## Fecal metabolite changes across weaning in Hu sheep lambs, positive-ion LC-MS

Rectal fecal swabs were compared between Hu sheep lambs three days after weaning and three days before weaning, pooling lambs weaned at 30, 40 and 50 days of age. Weaning ends milk intake and pushes lambs onto solid feed, changing both what reaches the hindgut and which microbes live there. The two sides also differ slightly in age.

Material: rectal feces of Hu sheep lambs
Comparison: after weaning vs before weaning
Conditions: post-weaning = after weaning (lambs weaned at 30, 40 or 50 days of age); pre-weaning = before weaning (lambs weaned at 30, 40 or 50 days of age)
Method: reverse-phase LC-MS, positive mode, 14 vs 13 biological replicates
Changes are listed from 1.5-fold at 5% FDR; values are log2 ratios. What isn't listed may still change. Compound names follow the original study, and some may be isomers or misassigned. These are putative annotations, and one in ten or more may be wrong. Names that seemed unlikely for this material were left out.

Of 188 compounds tested, 8 were higher and 6 lower in “post-weaning” than in “pre-weaning”.

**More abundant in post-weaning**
Xanthosine | +3.6
1-Methyladenosine | +3.1
Uridine | +3.1
Guanosine | +2.4
Formononetin | +1.8
Ile-Pro | +1.1
Pseudouridine | +1.0
Equol | +0.9

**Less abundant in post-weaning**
Deoxycholic acid | -1.7
Deoxycarnitine | -1.5
Lithocholic acid | -1.5
CAR 2:0 | -0.9
12-Ketodeoxycholic acid | -0.9
Palmitoleic acid | -0.8

Several nucleosides, led by xanthosine, uridine and 1-methyladenosine, are higher after weaning. So are the legume isoflavone formononetin and equol, a bacterial product of the related isoflavone daidzein, which fits greater intake of plant feed. The secondary bile acids deoxycholic, lithocholic and 12-ketodeoxycholic acid are lower, as are acetylcarnitine and deoxycarnitine.